Arg-Thr

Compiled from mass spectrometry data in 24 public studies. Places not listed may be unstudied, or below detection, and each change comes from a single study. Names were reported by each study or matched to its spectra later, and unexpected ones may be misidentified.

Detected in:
feces (Mus musculus)	5 studies
feces (Homo sapiens)	3 studies
intestinal contents (Larimichthys crocea)	2 studies
liver (Mus musculus)	2 studies
midgut (Bombyx mori)	1 study
jejunal contents (Bos taurus)	1 study
intestinal contents (Cyprinus carpio)	1 study
cecal contents (Gallus gallus)	1 study
liver (Gallus gallus)	1 study
stomach (Homo sapiens)	1 study
feces (Mus musculus with Rhizopus microsporus)	1 study
tumor-associated macrophages (Mus musculus)	1 study
gut contents (Mus musculus)	1 study
stomach (Mus musculus)	1 study
colon (Rattus norvegicus)	1 study
cultured cells (Salmonella enterica)	1 study

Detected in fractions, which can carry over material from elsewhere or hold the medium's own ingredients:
cultured cells, culture medium (Enterococcus faecium)	1 study
cultured cells, culture medium (Lacticaseibacillus rhamnosus)	1 study
cultured cells, culture medium (Limosilactobacillus fermentum)	1 study